== Small molecules in feces of placebo-treated specific pathogen-free mice (positive-ion LC-MS) ==

Feces from specific pathogen-free mice that received a placebo for four weeks were profiled by untargeted liquid chromatography–mass spectrometry in positive ion mode. These mice are the control arm of a study on how capsaicin from chili peppers affects blood glucose through the gut microbiota. Positive mode favours amines and other basic compounds such as amino acids, nucleobases and vitamins.

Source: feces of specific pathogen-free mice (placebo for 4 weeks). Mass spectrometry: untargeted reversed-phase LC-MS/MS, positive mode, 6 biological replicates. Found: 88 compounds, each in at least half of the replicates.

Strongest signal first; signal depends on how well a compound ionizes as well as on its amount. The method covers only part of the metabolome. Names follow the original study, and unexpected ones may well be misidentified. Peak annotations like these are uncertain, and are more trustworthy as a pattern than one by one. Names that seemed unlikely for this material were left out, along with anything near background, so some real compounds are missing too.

* Isoleucine
* Nicotinic acid
* Hypoxanthine
* Valine
* Methionine
* Proline
* Uracil
* Glutamic acid
* Sphingosine
* Thiamine
* 5-Hydroxyindoleacetic acid
* Thymine
* Leu-Pro
* Citrulline
* Lysine
* Val-Pro
* Urocanic acid
* Pyroglutamic acid
* 7-Methylguanine
* Gly-Leu
* Cholest-4-en-3-one
* Kynurenic acid
* Spermidine
* Ala-Pro
* Threonine
* Trigonelline
* Adenosine
* MG 18:2
* Histamine
* Taurine
* Lithocholic acid
* 12,13-DiHOME
* Glutamine
* Pro-Leu
* Methionine sulfoxide
* Gly-Pro
* Deoxyguanosine
* N-Acetylglucosamine
* Stachydrine
* Ornithine
* Anthranilic acid
* 4-Pyridoxic acid
* CAR 16:0
* Nicotinamide
* Xanthurenic acid
* Histidine
* Genistein
* Cytosine
* Inosine
* 1-Methylnicotinamide
* Pyridoxine
* Palmitoleic acid
* Serine
* Aspartic acid
* Indolelactic acid
* Equol
* 2'-Deoxyinosine
* Daidzein
* Deoxyadenosine
* Uric acid
* Pyridoxamine
* Indole-3-acetic acid
* 4-Guanidinobutanoic acid
* CAR 2:0
* Creatine
* 2-Aminoadipic acid
* CAR 3:0
* N-Acetylputrescine
* Thymidine
* Deoxyuridine
* Taurocholic acid
* Imidazoleacetic acid
* Tyramine
* Imidazolelactic acid
* Glycitein
* 4-Acetamidobutanoic acid
* Docosahexaenoic acid
* Taurodeoxycholic acid
* 4-Hydroxycinnamic acid
* Orotic acid
* Phenylacetylglycine
* Hippuric acid
* 1-Methyladenine
* Putrescine
* 3-Ureidopropionic acid
* Dihydroferulic acid
* Asparagine
* 1-Methylxanthine

Free amino acids rank high, led by isoleucine, valine, methionine and proline, together with the nucleobases hypoxanthine, uracil and thymine. Several B vitamins and related compounds are detected (nicotinic acid, thiamine, pyridoxine, pyridoxamine, 4-pyridoxic acid), as are proline-containing dipeptides, bile acids, and the soy isoflavones genistein and daidzein with their bacterial product equol.